== Pyridoxal 5'-phosphate ==

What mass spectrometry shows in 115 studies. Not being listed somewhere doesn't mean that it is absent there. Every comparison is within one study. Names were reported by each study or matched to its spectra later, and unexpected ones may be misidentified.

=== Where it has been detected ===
- liver (Mus musculus); 14 studies
- cultured cells (Escherichia coli); 3 studies
- feces (Mus musculus); 3 studies
- heart (Mus musculus); 3 studies
- HEK293 cells (Homo sapiens); 2 studies
- cultured cells (Klebsiella pneumoniae); 2 studies
- hippocampus (Mus musculus); 2 studies
- colon (Mus musculus); 2 studies
- skeletal muscle (Mus musculus); 2 studies
- gastrocnemius muscle (Mus musculus); 2 studies
- quadriceps muscle (Mus musculus); 2 studies
- brain (Mus musculus); 2 studies
- liver (Oncorhynchus mykiss); 2 studies
- cultured cells (Staphylococcus aureus); 2 studies
- root (Arabidopsis thaliana); 1 study
- cell suspension culture (Arabidopsis thaliana); 1 study
- mycelium (Aspergillus fumigatus); 1 study
- coelomic fluid (Azumapecten farreri); 1 study
- cultured cells (Bacillus siamensis); 1 study
- cultured cells (Bacteria); 1 study
- hemolymph (Bombus terrestris); 1 study
- Malpighian tubules (Bombyx mori); 1 study
- mesophyll cells (Brassica napus); 1 study
- cultured cells (Candida albicans); 1 study
- seed (Chenopodium quinoa); 1 study
- fruit pith (Citrus reticulata); 1 study
- visceral mass (Corbicula fluminea); 1 study
- mycelium (Cytospora chrysosperma); 1 study
- head (Drosophila melanogaster); 1 study
- breast muscle (Gallus gallus); 1 study
- root (Glycine max); 1 study
- HONE-1 cells (Homo sapiens); 1 study
- HCCLM3 cells (Homo sapiens); 1 study
- NCI-H28 cells (Homo sapiens); 1 study
- HCT116 cells (Homo sapiens); 1 study
- H1792 cells (Homo sapiens); 1 study
- HK-2 cells (Homo sapiens); 1 study
- dried blood spot (Homo sapiens); 1 study
- SK-OV-3 cells (Homo sapiens); 1 study
- A549 cells (Homo sapiens); 1 study
- A549 cells (Homo sapiens with Alphainfluenzavirus influenzae); 1 study
- glioma cells (Homo sapiens); 1 study
- podocytes (Homo sapiens); 1 study
- Ramos cells (Homo sapiens); 1 study
- PC-3M cells (Homo sapiens); 1 study
- patient-derived xenograft tumor (Homo sapiens with Mus musculus); 1 study
- MIA PaCa-2 cells (Homo sapiens); 1 study
- MCF-7 cells (Homo sapiens); 1 study
- MDA-MB-231 cells (Homo sapiens); 1 study
- glioblastoma xenograft (Homo sapiens with Mus musculus); 1 study
- blood serum (Homo sapiens); 1 study
- Panc 10.05 cells (Homo sapiens); 1 study
- ISE6 cells (Ixodes scapularis); 1 study
- ISE6 cells (Ixodes scapularis with Anaplasma phagocytophilum); 1 study
- ISE6 cells (Ixodes scapularis with Borrelia burgdorferi); 1 study
- ISE6 cells (Ixodes scapularis with Rickettsia buchneri); 1 study
- bone marrow-derived dendritic cells (Mus musculus); 1 study
- blood serum (Mus musculus); 1 study
- B16 cells (Mus musculus); 1 study
- tumor-associated macrophages (Mus musculus); 1 study
- femur (Mus musculus); 1 study
- heart left ventricle (Mus musculus); 1 study
- medial prefrontal cortex (Mus musculus); 1 study
- MSIE cells (Mus musculus); 1 study
- intestinal contents (Mus musculus); 1 study
- liver tumor (Mus musculus); 1 study
- CD4+ T cells (Mus musculus); 1 study
- lung (Mus musculus); 1 study
- NIH-3T3 cells (Mus musculus); 1 study
- prostate (Mus musculus); 1 study
- embryonic fibroblasts (Mus musculus); 1 study
- striatum (Mus musculus); 1 study
- bone marrow stromal cells (Mus musculus); 1 study
- blood plasma (Oryctolagus cuniculus); 1 study
- longissimus dorsi muscle (Ovis aries); 1 study
- cultured cells (Pasteurella multocida); 1 study
- cultured cells (Prochlorococcus marinus); 1 study
- cultured cells (Pseudomonas umsongensis); 1 study
- esophagus (Rattus norvegicus); 1 study
- feces (Rattus norvegicus); 1 study
- liver (Rattus norvegicus); 1 study
- cultured cells (Saccharomyces cerevisiae); 1 study
- cultured cells (Salmonella enterica); 1 study
- cultured cells (Streptococcus pneumoniae); 1 study
- Sertoli cells (Sus scrofa); 1 study
- biceps femoris muscle (Sus scrofa); 1 study
- longissimus dorsi muscle (Sus scrofa); 1 study
- heart (Sus scrofa); 1 study
- cultured cells (Synechococcus sp.); 1 study
- fruiting body (Tremella fuciformis); 1 study
- leaf (Zea mays); 1 study
- enrichment culture (microbial community); 1 study

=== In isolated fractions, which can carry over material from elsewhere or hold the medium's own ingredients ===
- cultured cells, culture medium (Akkermansia muciniphila); 1 study
- cell suspension culture, soluble fraction (Arabidopsis thaliana); 1 study
- cultured cells, culture medium (Lacticaseibacillus rhamnosus); 1 study

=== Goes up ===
- mid-brain segment including basal ganglia of C57BL/6 mice; postnatal day 56 vs postnatal day 21, vehicle-treated: 2.1x (n=6)
- colonies of Bacillus siamensis BT-9-1 grown on YM agar; saline-alkali stress (pH 8.5, 0.5% NaCl) vs normal medium: 2.8x (n=3)
- Streptococcus pneumoniae D39 cells grown in chemically defined medium; spxB mutant vs wild type: 2.2x (n=6)
- Streptococcus pneumoniae D39 cells grown in chemically defined medium; spxB lctO double mutant vs wild type: 1.9x (n=6)
- hippocampus of male C57BL/6J mice; Semen Cuscutae flavonoids 120 mg/kg daily vs saline, both under chronic unpredictable mild stress: 1.8x (n=6)
- liver of young male C57BL/6J mice; modified 30% cellulose fiber diet vs regular diet: 2.2x (n=5)
- liver of adult male C57BL/6J mice; high-fat diet vs standard diet, wild type: 1.6x (n=5)
- human PC-3M prostate cancer cells; KMT9α siRNA knockdown vs control siRNA (72 h): 2.1x (n=6)

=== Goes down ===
- mouse RAW 264.7 macrophage cells; H. pylori PMSS1 infection vs uninfected: 2.4x (n=4)
- mouse RAW 264.7 macrophage cells; AOAA (250 µM, 24 h) vs untreated, both infected with H. pylori: 6.9x (n=6)